Title: Serum metabolite levels across calorie restriction and time-restricted feeding regimens in aged female mice

Female C57BL/6J mice were placed at 61 weeks of age on one of five feeding regimens for 26 weeks. The regimens were free access to chow, calorie restriction to 80% of baseline intake as one daily ration or as two half-rations, and unlimited chow limited to a 4 h or 8 h window in the light phase. All restricted groups had food removed in the late afternoon and were fasted overnight before serum collection. The freely fed group was not fasted, so comparisons with it mix the effects of the regimen with those of fasting.

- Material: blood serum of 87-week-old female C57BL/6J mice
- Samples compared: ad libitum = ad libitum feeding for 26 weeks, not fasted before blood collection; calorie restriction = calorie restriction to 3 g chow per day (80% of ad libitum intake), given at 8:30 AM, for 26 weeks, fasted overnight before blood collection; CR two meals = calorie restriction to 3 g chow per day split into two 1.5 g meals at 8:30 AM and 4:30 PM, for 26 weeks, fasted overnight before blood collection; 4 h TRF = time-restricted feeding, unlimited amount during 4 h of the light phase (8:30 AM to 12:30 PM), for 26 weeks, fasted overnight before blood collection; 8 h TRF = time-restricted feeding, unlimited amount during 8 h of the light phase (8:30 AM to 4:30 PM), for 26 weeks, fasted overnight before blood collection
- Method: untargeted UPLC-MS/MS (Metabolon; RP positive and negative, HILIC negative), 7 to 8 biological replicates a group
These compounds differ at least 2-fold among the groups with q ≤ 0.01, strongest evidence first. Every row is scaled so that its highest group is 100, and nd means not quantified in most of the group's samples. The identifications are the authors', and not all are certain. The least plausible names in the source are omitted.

- 3-Hydroxybutyrylglycine (tentative): ad libitum = 3, calorie restriction = 100, CR two meals = 73, 4 h TRF = 28, 8 h TRF = 42
- 4-Hydroxybutyric acid: ad libitum = 9, calorie restriction = 100, CR two meals = 86, 4 h TRF = 48, 8 h TRF = 44
- 2-Butenoylglycine: ad libitum = 5, calorie restriction = 100, CR two meals = 67, 4 h TRF = 39, 8 h TRF = 43
- 3-Hydroxybutyric acid: ad libitum = 10, calorie restriction = 100, CR two meals = 91, 4 h TRF = 58, 8 h TRF = 59
- Equol sulfate: ad libitum = 100, calorie restriction = 15, CR two meals = 29, 4 h TRF = 78, 8 h TRF = 54
- Equol glucuronide: ad libitum = 100, calorie restriction = 8, CR two meals = 30, 4 h TRF = 80, 8 h TRF = 37
- 3-Hydroxyadipic acid: ad libitum = 10, calorie restriction = 100, CR two meals = 74, 4 h TRF = 30, 8 h TRF = 29
- Salicylic acid: ad libitum = 100, calorie restriction = 16, CR two meals = 18, 4 h TRF = 41, 8 h TRF = 28
- Acetoacetic acid: ad libitum = 13, calorie restriction = 78, CR two meals = 100, 4 h TRF = 44, 8 h TRF = 50
- 3-Hydroxysebacic acid: ad libitum = 15, calorie restriction = 100, CR two meals = 67, 4 h TRF = 31, 8 h TRF = 28
- Malonic acid: ad libitum = 16, calorie restriction = 100, CR two meals = 68, 4 h TRF = 47, 8 h TRF = 60
- 2-Aminophenol sulfate: ad libitum = 100, calorie restriction = 16, CR two meals = 17, 4 h TRF = 52, 8 h TRF = 21
- 4-Ethylphenyl sulfate: ad libitum = 41, calorie restriction = 6, CR two meals = 8, 4 h TRF = 100, 8 h TRF = 29
- Palmitoleic acid: ad libitum = 27, calorie restriction = 100, CR two meals = 60, 4 h TRF = 60, 8 h TRF = 71
- trans-2-Hexenoylglycine: ad libitum = 13, calorie restriction = 100, CR two meals = 72, 4 h TRF = 51, 8 h TRF = 56
- Acetylglycine: ad libitum = 23, calorie restriction = 100, CR two meals = 85, 4 h TRF = 63, 8 h TRF = 61
- CAR 22:6 (tentative): ad libitum = 100, calorie restriction = 24, CR two meals = 33, 4 h TRF = 46, 8 h TRF = 34
- FA 16:3: ad libitum = 25, calorie restriction = 100, CR two meals = 42, 4 h TRF = 55, 8 h TRF = 60
- CAR 4:0;OH: ad libitum = 23, calorie restriction = 100, CR two meals = 84, 4 h TRF = 63, 8 h TRF = 63
- Myristic acid: ad libitum = 31, calorie restriction = 100, CR two meals = 60, 4 h TRF = 65, 8 h TRF = 68
- Lauric acid: ad libitum = 32, calorie restriction = 100, CR two meals = 60, 4 h TRF = 66, 8 h TRF = 58
- FA 16:1;DC (tentative): ad libitum = 21, calorie restriction = 100, CR two meals = 31, 4 h TRF = 49, 8 h TRF = 36
- Isovalerylglycine: ad libitum = 15, calorie restriction = 100, CR two meals = 65, 4 h TRF = 75, 8 h TRF = 61
- Stearidonic acid: ad libitum = 30, calorie restriction = 100, CR two meals = 60, 4 h TRF = 55, 8 h TRF = 61
- Indoleacrylic acid: ad libitum = 88, calorie restriction = 23, CR two meals = 28, 4 h TRF = 100, 8 h TRF = 48
- FA 18:3: ad libitum = 35, calorie restriction = 100, CR two meals = 72, 4 h TRF = 63, 8 h TRF = 70
- Hexanoylglycine: ad libitum = 17, calorie restriction = 100, CR two meals = 78, 4 h TRF = 83, 8 h TRF = 67
- FA 16:2: ad libitum = 31, calorie restriction = 100, CR two meals = 67, 4 h TRF = 49, 8 h TRF = 59
- Betonicine: ad libitum = 100, calorie restriction = 22, CR two meals = 33, 4 h TRF = 48, 8 h TRF = 47
- 3-Methylcrotonylglycine: ad libitum = 15, calorie restriction = 100, CR two meals = 66, 4 h TRF = 70, 8 h TRF = 59
- 16-Hydroxyhexadecanoic acid: ad libitum = 31, calorie restriction = 100, CR two meals = 50, 4 h TRF = 57, 8 h TRF = 54
- 4-Hydroxycinnamic acid: ad libitum = 9, calorie restriction = 50, CR two meals = 100, 4 h TRF = 19, 8 h TRF = 12
- 3-Hydroxyoctanoylglycine: ad libitum = 13, calorie restriction = 100, CR two meals = 69, 4 h TRF = 81, 8 h TRF = 82
- Butyrylglycine: ad libitum = 19, calorie restriction = 100, CR two meals = 78, 4 h TRF = 65, 8 h TRF = 58
- Capryloylglycine: ad libitum = 21, calorie restriction = 89, CR two meals = 72, 4 h TRF = 100, 8 h TRF = 71
- 2-Methylbutyrylglycine: ad libitum = 16, calorie restriction = 100, CR two meals = 79, 4 h TRF = 63, 8 h TRF = 64
- 2-Aminoheptanoic acid: ad libitum = 100, calorie restriction = 30, CR two meals = 29, 4 h TRF = 41, 8 h TRF = 40
- 4-Methylhexanoylglycine: ad libitum = 18, calorie restriction = 100, CR two meals = 65, 4 h TRF = 64, 8 h TRF = 55
- FA 17:1: ad libitum = 41, calorie restriction = 100, CR two meals = 77, 4 h TRF = 56, 8 h TRF = 69
- 3-Hydroxydodecanedioic acid (tentative): ad libitum = 26, calorie restriction = 100, CR two meals = 65, 4 h TRF = 35, 8 h TRF = 37
- CAR 18:1;OH: ad libitum = 33, calorie restriction = 100, CR two meals = 84, 4 h TRF = 45, 8 h TRF = 54
- FA 24:6: ad libitum = 100, calorie restriction = 36, CR two meals = 44, 4 h TRF = 61, 8 h TRF = 68
- HexCer 18:1;O2/22:1 (tentative): ad libitum = 100, calorie restriction = 36, CR two meals = 44, 4 h TRF = 71, 8 h TRF = 72
- 3-Hydroxydodecanoic acid: ad libitum = 35, calorie restriction = 100, CR two meals = 46, 4 h TRF = 60, 8 h TRF = 52
- Oxindole-3-acetic acid: ad libitum = 95, calorie restriction = 39, CR two meals = 38, 4 h TRF = 100, 8 h TRF = 22
- CAR 22:5 (tentative): ad libitum = 100, calorie restriction = 42, CR two meals = 46, 4 h TRF = 57, 8 h TRF = 40
- Cholic acid: ad libitum = 15, calorie restriction = 100, CR two meals = 56, 4 h TRF = 50, 8 h TRF = 26
- FA 10:1: ad libitum = 42, calorie restriction = 100, CR two meals = 60, 4 h TRF = 69, 8 h TRF = 69
- CAR 16:0;OH: ad libitum = 35, calorie restriction = 100, CR two meals = 79, 4 h TRF = 56, 8 h TRF = 55
- Pyruvic acid: ad libitum = 91, calorie restriction = 57, CR two meals = 100, 4 h TRF = 52, 8 h TRF = 29
- Biotin: ad libitum = 17, calorie restriction = 100, CR two meals = 58, 4 h TRF = 58, 8 h TRF = 55
- 3-Hydroxystearic acid: ad libitum = 45, calorie restriction = 86, CR two meals = 41, 4 h TRF = 100, 8 h TRF = 74
- Stachydrine: ad libitum = 100, calorie restriction = 36, CR two meals = 61, 4 h TRF = 77, 8 h TRF = 57
- Isovaleric acid: ad libitum = 52, calorie restriction = 71, CR two meals = 42, 4 h TRF = 100, 8 h TRF = 60
- Mannitol or Sorbitol: ad libitum = 100, calorie restriction = 48, CR two meals = 51, 4 h TRF = 60, 8 h TRF = 59
- CAR 6:0;DC: ad libitum = 31, calorie restriction = 100, CR two meals = 56, 4 h TRF = 53, 8 h TRF = 53
- Fructoselysine: ad libitum = 100, calorie restriction = 43, CR two meals = 44, 4 h TRF = 79, 8 h TRF = 67
- Dihydroferulic acid sulfate: ad libitum = 36, calorie restriction = 100, CR two meals = 52, 4 h TRF = 75, 8 h TRF = 19
- Picolinic acid: ad libitum = 41, calorie restriction = 91, CR two meals = 100, 4 h TRF = 69, 8 h TRF = 82
- Isocaproylglycine: ad libitum = 23, calorie restriction = 100, CR two meals = 75, 4 h TRF = 78, 8 h TRF = 60
- PE 16:0_18:2: ad libitum = 28, calorie restriction = 100, CR two meals = 68, 4 h TRF = 49, 8 h TRF = 65
- Trigonelline: ad libitum = 100, calorie restriction = 43, CR two meals = 50, 4 h TRF = 76, 8 h TRF = 56
- 3-Indoleglyoxylic acid: ad libitum = 100, calorie restriction = 47, CR two meals = 52, 4 h TRF = 78, 8 h TRF = 72
- CMPF: ad libitum = 80, calorie restriction = 35, CR two meals = 39, 4 h TRF = 100, 8 h TRF = 45
- Ursodeoxycholic acid: ad libitum = 34, calorie restriction = 76, CR two meals = 100, 4 h TRF = 49, 8 h TRF = 20
- 3-Hydroxymyristic acid: ad libitum = 34, calorie restriction = 100, CR two meals = 51, 4 h TRF = 59, 8 h TRF = 55
- HexCer 18:1;O2/24:1 (tentative): ad libitum = 100, calorie restriction = 47, CR two meals = 67, 4 h TRF = 82, 8 h TRF = 81
- Murideoxycholic acid: ad libitum = 26, calorie restriction = 91, CR two meals = 100, 4 h TRF = 76, 8 h TRF = 42
- Tetradecanedioic acid: ad libitum = 37, calorie restriction = 100, CR two meals = 40, 4 h TRF = 53, 8 h TRF = 46
- beta-Muricholic acid: ad libitum = 24, calorie restriction = 100, CR two meals = 92, 4 h TRF = 81, 8 h TRF = 43
- 3-Hydroxyisobutyric acid: ad libitum = 25, calorie restriction = 100, CR two meals = 77, 4 h TRF = 47, 8 h TRF = 48
- Heptadecanedioic acid: ad libitum = 47, calorie restriction = 100, CR two meals = 62, 4 h TRF = 78, 8 h TRF = 67
- MG 20:3: ad libitum = 100, calorie restriction = 28, CR two meals = 39, 4 h TRF = 55, 8 h TRF = 57
- 4-Methylcatechol sulfate: ad libitum = 50, calorie restriction = 43, CR two meals = 35, 4 h TRF = 100, 8 h TRF = 27
- CAR 15:0 (tentative): ad libitum = 47, calorie restriction = 100, CR two meals = 100, 4 h TRF = 65, 8 h TRF = 69
- PC 18:0_18:0: ad libitum = 100, calorie restriction = 33, CR two meals = 39, 4 h TRF = 55, 8 h TRF = 38
- 4-Guanidinobutanoic acid: ad libitum = 100, calorie restriction = 30, CR two meals = 43, 4 h TRF = 56, 8 h TRF = 57
- Hyodeoxycholic acid: ad libitum = 29, calorie restriction = 100, CR two meals = 66, 4 h TRF = 56, 8 h TRF = 35
- CAR 18:3 (tentative): ad libitum = 47, calorie restriction = 100, CR two meals = 92, 4 h TRF = 62, 8 h TRF = 59
- Carnitine: ad libitum = 100, calorie restriction = 48, CR two meals = 60, 4 h TRF = 65, 8 h TRF = 58
- gamma-Tocopherol or beta-Tocopherol: ad libitum = 100, calorie restriction = 43, CR two meals = 45, 4 h TRF = 62, 8 h TRF = 67
- 3-Hydroxy-3-methylglutaric acid: ad libitum = 39, calorie restriction = 96, CR two meals = 100, 4 h TRF = 69, 8 h TRF = 57
- CAR 16:1 (tentative): ad libitum = 47, calorie restriction = 100, CR two meals = 84, 4 h TRF = 81, 8 h TRF = 79
- N6-Carboxymethyllysine: ad libitum = 100, calorie restriction = 48, CR two meals = 56, 4 h TRF = 63, 8 h TRF = 70
- Enterolactone sulfate: ad libitum = 78, calorie restriction = 38, CR two meals = 51, 4 h TRF = 100, 8 h TRF = 70
- Imidazolepropionic acid: ad libitum = 100, calorie restriction = 48, CR two meals = 34, 4 h TRF = 68, 8 h TRF = 28
- Valerylglycine: ad libitum = 33, calorie restriction = 100, CR two meals = 80, 4 h TRF = 66, 8 h TRF = 60
- Indole-3-propionic acid: ad libitum = 70, calorie restriction = 34, CR two meals = 36, 4 h TRF = 100, 8 h TRF = 53
- Homostachydrine (tentative): ad libitum = 100, calorie restriction = 38, CR two meals = 66, 4 h TRF = 78, 8 h TRF = 71
- gamma-Glu-Lys: ad libitum = 100, calorie restriction = 49, CR two meals = 69, 4 h TRF = 77, 8 h TRF = 57
- 5-Hydroxylysine: ad libitum = 100, calorie restriction = 48, CR two meals = 63, 4 h TRF = 81, 8 h TRF = 67
- 4-Ethylcatechol sulfate: ad libitum = 54, calorie restriction = 37, CR two meals = 28, 4 h TRF = 100, 8 h TRF = 33
- Deoxycholic acid: ad libitum = 30, calorie restriction = 100, CR two meals = 69, 4 h TRF = 49, 8 h TRF = 46
- MG 18:2: ad libitum = 100, calorie restriction = 48, CR two meals = 72, 4 h TRF = 65, 8 h TRF = 81
- 13-HODE or 9-HODE: ad libitum = 33, calorie restriction = 100, CR two meals = 62, 4 h TRF = 68, 8 h TRF = 67
- HexCer 18:1;O2/18:0: ad libitum = 100, calorie restriction = 35, CR two meals = 48, 4 h TRF = 74, 8 h TRF = 41
- 5-Hydroxyhexanoic acid: ad libitum = 34, calorie restriction = 100, CR two meals = 68, 4 h TRF = 48, 8 h TRF = 45
- HexCer 18:1;O2/16:0: ad libitum = 100, calorie restriction = 47, CR two meals = 62, 4 h TRF = 73, 8 h TRF = 74
- CAR 12:1: ad libitum = 42, calorie restriction = 100, CR two meals = 66, 4 h TRF = 71, 8 h TRF = 55
- 2-Hydroxydecanedioic acid: ad libitum = 53, calorie restriction = 91, CR two meals = 90, 4 h TRF = 100, 8 h TRF = 33
- Propionylglycine: ad libitum = 32, calorie restriction = 100, CR two meals = 70, 4 h TRF = 84, 8 h TRF = 74
- Phenylacetylglycine: ad libitum = 57, calorie restriction = 43, CR two meals = 46, 4 h TRF = 100, 8 h TRF = 77
- MG 20:4: ad libitum = 100, calorie restriction = 40, CR two meals = 65, 4 h TRF = 61, 8 h TRF = 78
- Phenylpyruvic acid: ad libitum = 100, calorie restriction = 43, CR two meals = 63, 4 h TRF = 68, 8 h TRF = 49
- Cer 38:1;O2 (tentative): ad libitum = 100, calorie restriction = 47, CR two meals = 46, 4 h TRF = 65, 8 h TRF = 69
- 1-Carboxyethyltyrosine: ad libitum = 100, calorie restriction = 42, CR two meals = 50, 4 h TRF = 59, 8 h TRF = 37
- 1-Carboxyethylphenylalanine: ad libitum = 100, calorie restriction = 60, CR two meals = 39, 4 h TRF = 71, 8 h TRF = 49
- Chenodeoxycholic acid: ad libitum = 45, calorie restriction = 100, CR two meals = 73, 4 h TRF = 59, 8 h TRF = 42
- Octadecenedioic acid: ad libitum = 43, calorie restriction = 100, CR two meals = 54, 4 h TRF = 78, 8 h TRF = 50
- Tetradecadienedioic acid (tentative): ad libitum = 45, calorie restriction = 100, CR two meals = 66, 4 h TRF = 73, 8 h TRF = 64
- PC 18:2_20:4 (tentative): ad libitum = 100, calorie restriction = 47, CR two meals = 50, 4 h TRF = 75, 8 h TRF = 82
- gamma-Glu-Ala: ad libitum = 100, calorie restriction = 49, CR two meals = 50, 4 h TRF = 72, 8 h TRF = 53
- Ergothioneine: ad libitum = 100, calorie restriction = 47, CR two meals = 55, 4 h TRF = 60, 8 h TRF = 46
- 12,13-DiHOME: ad libitum = 47, calorie restriction = 100, CR two meals = 76, 4 h TRF = 68, 8 h TRF = 60
- MG 16:1 (tentative): ad libitum = 100, calorie restriction = 49, CR two meals = 64, 4 h TRF = 78, 8 h TRF = 89
- Cer 18:1;O2/18:0 (tentative): ad libitum = 100, calorie restriction = 41, CR two meals = 45, 4 h TRF = 53, 8 h TRF = 48
- Cinnamic acid: ad libitum = 61, calorie restriction = 100, CR two meals = 87, 4 h TRF = 39, 8 h TRF = 58
- CAR 12:0: ad libitum = 50, calorie restriction = 100, CR two meals = 67, 4 h TRF = 76, 8 h TRF = 69
- Thymine: ad libitum = 70, calorie restriction = 66, CR two meals = 100, 4 h TRF = 55, 8 h TRF = 44
- N2-Acetyl-N6,N6-dimethyllysine: ad libitum = 100, calorie restriction = 69, CR two meals = 66, 4 h TRF = 59, 8 h TRF = 43
- Mevalonic acid: ad libitum = 45, calorie restriction = 60, CR two meals = 75, 4 h TRF = 100, 8 h TRF = 85
- 8-Hydroxyoctanoic acid: ad libitum = 43, calorie restriction = 89, CR two meals = 74, 4 h TRF = 100, 8 h TRF = 89
- Phenylacetyltaurine: ad libitum = 84, calorie restriction = 45, CR two meals = 59, 4 h TRF = 100, 8 h TRF = 91

3-Hydroxybutyrate and many short- and medium-chain acylglycines peak in the single-ration calorie-restricted group, and acetoacetate in the two-meal group, in line with the long daily fast of calorie-restricted mice. Soy isoflavone metabolites such as equol sulfate and glucuronide, along with salicylic acid and plant betaines like stachydrine and betonicine, peak in the freely fed, unfasted mice, consistent with recent chow intake. The time-restricted groups mostly sit between these extremes.